# Liver metabolites of male C57BL/6J mice under 2-h nighttime restricted feeding versus ad libitum feeding

Young male C57BL/6J mice were fed the standard AIN-93G diet for two weeks. One group could eat only during a 2-h window (18:00-20:00) in its most active period, a regimen the study uses as its caloric-restriction control; the other group ate freely. Liver extracts were compared by untargeted reverse-phase LC-MS in negative mode.

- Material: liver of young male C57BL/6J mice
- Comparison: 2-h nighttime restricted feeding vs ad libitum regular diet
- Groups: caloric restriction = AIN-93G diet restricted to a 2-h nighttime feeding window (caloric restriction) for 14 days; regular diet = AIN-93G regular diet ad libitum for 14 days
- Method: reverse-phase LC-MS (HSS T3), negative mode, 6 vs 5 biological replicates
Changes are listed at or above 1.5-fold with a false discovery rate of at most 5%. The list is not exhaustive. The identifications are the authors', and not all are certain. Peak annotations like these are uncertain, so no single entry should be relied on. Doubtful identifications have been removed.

Of 227 compounds compared, 12 were higher and 4 lower in “caloric restriction” than in “regular diet”.

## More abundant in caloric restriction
metabolite	fold	replicates_agreeing
Glycerophosphoglycerol	5×	6/6
Hypotaurine	3.4×	6/6
LPC 20:5	3.3×	6/6
LPG 16:0	3.3×	6/6
LPG 18:2	2.4×	6/6
LPG 18:1	2.3×	6/6
MG 18:1	2.2×	6/6
LPE 16:1	1.7×	6/6
dAMP	1.7×	6/6
LPC 20:3	1.7×	6/6
LPC 18:3	1.6×	6/6
N-Acetyltryptophan	1.5×	6/6

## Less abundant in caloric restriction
compound	fold	replicates_agreeing
Phe-Phe	2.5×	5/6
Ile-Ile	2.5×	6/6
Deoxyinosine	1.9×	6/6
Acetyl-CoA	1.6×	6/6

Glycerophosphoglycerol and several lysophosphatidylglycerols are higher under restricted feeding, as is hypotaurine, an intermediate in taurine synthesis. The dipeptides Ile-Ile and Phe-Phe are lower. Restricted-fed mice may differ from ad libitum mice in time since their last meal, so part of the difference may reflect fed versus fasted state.